**Metabolites in culture medium of unstimulated wild-type mouse bone marrow-derived macrophages (negative-mode LC-MS)**

Macrophages were grown from mouse bone marrow and left unstimulated, and the conditioned culture medium was analysed by untargeted reverse-phase LC-MS in negative ion mode. The supernatant mixes medium ingredients, serum components and whatever the cells take up, release or convert.

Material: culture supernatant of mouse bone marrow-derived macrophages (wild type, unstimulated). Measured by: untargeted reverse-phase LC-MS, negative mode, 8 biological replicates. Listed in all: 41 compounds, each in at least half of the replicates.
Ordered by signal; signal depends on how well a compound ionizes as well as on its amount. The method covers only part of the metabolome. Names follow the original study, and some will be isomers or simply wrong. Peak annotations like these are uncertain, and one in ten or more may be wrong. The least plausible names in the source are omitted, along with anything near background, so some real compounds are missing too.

• Pyroglutamic acid
• Leucine
• Tryptophan
• Ketoleucine
• Pantothenic acid
• Pyruvic acid
• AMP
• Tyrosine
• Xanthine
• Glucose
• Hypoxanthine
• Glutamine
• N-Acetylneuraminic acid
• ADP
• Methionine
• Succinic acid
• Itaconic acid
• Glutamic acid
• Biotin
• Pyridoxine
• Palmitic acid
• IMP
• Aspartic acid
• Arginine
• Lysine
• Glu-Leu
• PS 18:0_18:1
• Threonine
• Thymidine
• Histidine
• PI 16:0_18:1
• Adenine
• Proline
• Asparagine
• FA 18:1
• Inosine
• Myristic acid
• PG 16:0_18:1
• FA 20:4
• Arachidic acid
• Docosahexaenoic acid

The most intense signals are amino acids and vitamins typical of culture medium, such as leucine, tryptophan and pantothenic acid, plus pyroglutamic acid, which forms spontaneously from glutamine. Ketoleucine, the transamination product of leucine, ranks near the top. Purine bases and nucleosides such as hypoxanthine, xanthine and inosine are also detected.